Metabolite changes in mouse J2 macrophages infected with cowpox virus for 24 h compared with uninfected cells

Immortalized mouse J2 macrophages were either left uninfected or infected with cowpox virus at a multiplicity of infection of 0.5 for 24 hours. Cowpox is an orthopoxvirus, a large DNA virus that replicates in the cytoplasm and draws on host nucleotides, energy and biosynthetic precursors. Central carbon metabolites, amino acids, nucleotides and cofactors were quantified in cell extracts with a targeted LC-MS panel.

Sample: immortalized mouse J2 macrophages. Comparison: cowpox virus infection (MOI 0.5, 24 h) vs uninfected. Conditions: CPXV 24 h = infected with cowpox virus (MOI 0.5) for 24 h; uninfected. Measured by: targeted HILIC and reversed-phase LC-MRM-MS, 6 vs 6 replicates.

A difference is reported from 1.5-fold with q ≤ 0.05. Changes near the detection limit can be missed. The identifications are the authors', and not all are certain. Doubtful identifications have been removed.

Of 111 compounds compared, 31 were higher and 6 lower in “CPXV 24 h” than in “uninfected”.

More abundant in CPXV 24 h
NADH: 2.9-fold, 6/6 agree; UDP-glucuronic acid: 2.4-fold, 6/6 agree; Succinic acid: 2.2-fold, 6/6 agree; Fumaric acid: 2.1-fold, 6/6 agree; Lactic acid: 2.1-fold, 6/6 agree; Uracil: 2-fold, 6/6 agree; Glucose 1-phosphate: 2-fold, 6/6 agree; Pyruvic acid: 1.9-fold, 6/6 agree; Nicotinamide riboside: 1.9-fold, 6/6 agree; Malic acid: 1.9-fold, 6/6 agree; Glutamine: 1.9-fold, 6/6 agree; dTMP: 1.8-fold, 6/6 agree; NADP+: 1.8-fold, 6/6 agree; Ornithine: 1.8-fold, 6/6 agree; Orotic acid: 1.7-fold, 6/6 agree.
Glycerophosphoric acid: 1.7-fold, 6/6 agree; 2-Hydroxyglutaric acid: 1.7-fold, 6/6 agree; 2-Oxoglutaric acid: 1.6-fold, 6/6 agree; UDP-glucose: 1.6-fold, 6/6 agree; NMN: 1.6-fold, 6/6 agree; GMP: 1.6-fold, 6/6 agree; UDP-N-acetylglucosamine: 1.6-fold, 6/6 agree; NAD+: 1.6-fold, 6/6 agree; Adenosine: 1.6-fold, 6/6 agree; UDP: 1.6-fold, 6/6 agree; Thiamine pyrophosphate: 1.6-fold, 6/6 agree; UMP: 1.5-fold, 6/6 agree; dAMP: 1.5-fold, 6/6 agree; ATP: 1.5-fold, 6/6 agree; dUMP: 1.5-fold, 6/6 agree.
Glyceric acid: 1.5-fold, 6/6 agree.

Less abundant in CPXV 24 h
Quinolinic acid: 4.1-fold, 6/6 agree; Citrulline: 2.6-fold, 6/6 agree; GABA: 2.1-fold, 6/6 agree; N-Acetylneuraminic acid: 2.1-fold, 6/6 agree; Dimethylglycine: 2.1-fold, 6/6 agree; Creatinine: 1.6-fold, 6/6 agree.

The rises group along glycolysis and the TCA cycle: lactate, pyruvate, succinate, fumarate, malate, 2-oxoglutarate and glutamine are all higher in infected cells. Nucleotides and deoxynucleotides (dTMP, dAMP, dUMP, UMP, GMP, ATP) and NAD-related metabolites (NADH, NAD+, NMN, nicotinamide riboside) also increase, while quinolinic acid and citrulline fall most. At this multiplicity of infection the culture is likely a mix of infected and bystander cells.